## Metabolites in rumen fluid of lactating Valdostana Red Pied dairy cows at baseline

Rumen fluid was drawn by esophageal tube from lactating dairy cows after morning milking and before feeding, then filtered to remove particles. These samples were taken on day 0, before the cows began a 50-day diet supplemented with either fractionated palm oil or oil from black soldier fly (Hermetia illucens) larvae. Rumen fluid holds feed components together with the products of the dense microbial community that ferments them.

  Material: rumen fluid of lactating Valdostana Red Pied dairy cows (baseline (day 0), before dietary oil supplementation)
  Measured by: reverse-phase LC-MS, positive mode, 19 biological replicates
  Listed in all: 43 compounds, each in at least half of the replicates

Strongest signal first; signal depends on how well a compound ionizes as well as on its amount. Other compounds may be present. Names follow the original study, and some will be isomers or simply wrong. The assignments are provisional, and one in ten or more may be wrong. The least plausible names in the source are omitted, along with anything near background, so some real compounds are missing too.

  Choline
  Valine
  4-Hydroxycinnamic acid
  Proline
  Enterolactone
  Leucine
  Indole-3-acetic acid
  Indole-3-propionic acid
  Deoxyguanosine
  Phenethylamine
  beta-Alanine
  Pyroglutamic acid
  Creatinine
  Vanillic acid
  myo-Inositol
  Tryptophan
  Tyrosine
  Glutaric acid
  Xanthine
  Lysine
  Pheophorbide A
  Pimelic acid
  Dihydroferulic acid
  Glycerophosphocholine
  Lauric acid
  Methionine
  4-Hydroxyphenylacetic acid
  AMP
  Spermidine
  Equol
  Pro-Leu
  Lithocholic acid
  3-Methylindole
  14-Methylhexadecanoic acid
  Allantoin
  Pyridoxamine
  Glycerophosphoric acid
  Tryptamine
  Putrescine
  Deoxyadenosine
  Formononetin
  Daidzein
  Riboflavin

Beside free amino acids and choline, several of the compounds are microbial products of tryptophan, such as indole-3-acetic acid, indole-3-propionic acid, 3-methylindole and tryptamine. Plant-derived phenolics and isoflavones appear alongside microbial metabolites of plant compounds: equol, from isoflavones, and enterolactone, from lignans. Pheophorbide A reflects chlorophyll breakdown from forage. Fluid collected by esophageal tube can carry some saliva despite discarding the first portion.